Title: Metabolites detected in mock-infiltrated wild-type Arabidopsis thaliana Col-0 leaves, 24 h, by negative-mode LC-MS

Lower leaves of 5-week-old Arabidopsis thaliana Col-0 plants grown in short days were infiltrated with 10 mM MgCl2, the buffer used to deliver bacteria, and harvested a day later. This mock treatment is the uninfected reference for studies of leaf responses to the bacterial pathogen Pseudomonas syringae. Extracts were profiled by reverse-phase liquid chromatography–mass spectrometry in negative ion mode.

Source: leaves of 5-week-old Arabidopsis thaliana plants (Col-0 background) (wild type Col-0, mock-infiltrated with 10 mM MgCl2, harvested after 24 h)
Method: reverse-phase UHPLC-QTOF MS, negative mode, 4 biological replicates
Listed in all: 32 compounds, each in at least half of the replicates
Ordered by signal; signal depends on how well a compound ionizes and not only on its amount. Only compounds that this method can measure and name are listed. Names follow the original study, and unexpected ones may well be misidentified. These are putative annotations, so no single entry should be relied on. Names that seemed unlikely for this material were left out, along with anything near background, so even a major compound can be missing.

Citric acid; Malic acid; Glucobrassicin; Sinapic acid; Neoglucobrassicin; Succinic acid; Glutathione disulfide; (3,4,5,6-Tetrahydroxyoxan-2-yl)methyl 4-hydroxybenzoate; 2-Oxoglutaric acid; Salicylic acid; Azelaic acid; Pantothenic acid; 2-Methylglutaric acid; Aspartic acid; 7-epi-12-Hydroxyjasmonic acid glucoside; Glutaric acid; AMP; Pimelic acid; 2-Oxovaleric acid; Inosine; Threonic acid; Ketoleucine; Sebacic acid.
Undecanedioic acid; Glyceric acid; Dodecanedioic acid; Astragalin; Gluconic acid; 3-Hydroxyisovaleric acid; 2-Hydroxydecanoic acid; 2-Hydroxypalmitic acid; 2,4-Dihydroxybenzoic acid.

Citric and malic acids give the strongest signals, followed by the indole glucosinolates glucobrassicin and neoglucobrassicin and the hydroxycinnamic acid sinapic acid. Intensities in electrospray depend on how well each compound ionises, so the ranking is not a measure of relative amounts.